# Fecal metabolites in healthy adults, pulmonary tuberculosis, and tuberculosis with type 2 diabetes (negative-ion LC-MS)

Stool was collected from healthy adults, patients with pulmonary tuberculosis, and patients with tuberculosis plus type 2 diabetes, then profiled by untargeted reversed-phase LC-MS/MS in negative ion mode. Diabetes is a known risk factor for tuberculosis, and both conditions, along with their drug treatments, can reshape the gut microbiota and its metabolites.

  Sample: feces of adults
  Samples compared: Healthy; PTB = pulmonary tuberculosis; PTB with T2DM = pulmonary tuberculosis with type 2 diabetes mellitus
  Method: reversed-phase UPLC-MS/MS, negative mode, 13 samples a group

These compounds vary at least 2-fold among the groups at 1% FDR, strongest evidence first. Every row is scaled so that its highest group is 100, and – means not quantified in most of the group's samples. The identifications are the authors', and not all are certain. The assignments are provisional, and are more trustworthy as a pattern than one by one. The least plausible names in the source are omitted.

| Metabolite | Healthy | PTB | PTB with T2DM |
| --- | --- | --- | --- |
| Guanosine | 25 | 100 | 6 |
| Inosine | 25 | 100 | 6 |
| Uridine | 29 | 100 | 11 |
| Phenyllactic acid | 14 | 100 | 33 |
| His-Leu | 27 | 100 | 21 |
| Gly-Leu | 43 | 100 | 28 |
| Azelaic acid | 100 | 83 | 35 |

The nucleosides guanosine, inosine and uridine peak in tuberculosis alone and are lowest in tuberculosis with diabetes, and the dipeptides Gly-Leu and His-Leu follow a similar course. Azelaic acid is highest in healthy stool and lowest with diabetes. Patients are likely to have been receiving antituberculosis drugs, so treatment may contribute to the differences.